Metabolites detected in well-watered roots of alfalfa (Medicago sativa) cultivar Ganon 3, positive-mode LC-MS

Roots were taken from seedlings of the drought-sensitive alfalfa cultivar Ganon 3. The plants were grown for about five weeks in soil and vermiculite kept at 70-80% soil relative water content. Root extracts were profiled by untargeted reverse-phase UPLC-QTOF mass spectrometry in positive ion mode.

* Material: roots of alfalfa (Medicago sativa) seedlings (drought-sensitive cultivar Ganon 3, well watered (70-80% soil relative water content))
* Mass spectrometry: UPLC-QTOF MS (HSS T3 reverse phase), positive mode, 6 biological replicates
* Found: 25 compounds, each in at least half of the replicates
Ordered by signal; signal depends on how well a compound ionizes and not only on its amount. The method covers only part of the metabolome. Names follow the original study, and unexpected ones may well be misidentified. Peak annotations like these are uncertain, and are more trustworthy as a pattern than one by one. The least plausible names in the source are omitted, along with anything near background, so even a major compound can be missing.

rank	metabolite
1	9-HODE
2	9-OxoODE
3	9,10,13-TriHOME
4	Ononin
5	DG 18:3_18:3
6	DG 16:0_18:2
7	MG 18:0
8	Choline
9	MG 18:2
10	Guanine
11	Coumestrol
12	Medicocarpin
13	Formononetin 7-O-(6-O-malonyl-beta-glucoside)
14	Hypoxanthine
15	LPC 18:1
16	Dehydrosoyasaponin I
17	Isoleucine
18	LPC 18:3
19	Medicarpin
20	LPE 18:2
21	Vanillic acid
22	Stigmasterol
23	Liquiritigenin
24	Pyroglutamic acid
25	Pipecolic acid

The strongest signals come from oxidized linoleic acid derivatives (9-HODE, 9-OxoODE, 9,10,13-TriHOME) and from di- and monoacylglycerols. Legume-type isoflavonoids are well represented, including ononin, coumestrol, medicarpin, medicocarpin and formononetin malonylglucoside. Because intensities depend on how well each compound ionizes, the order need not reflect relative amounts.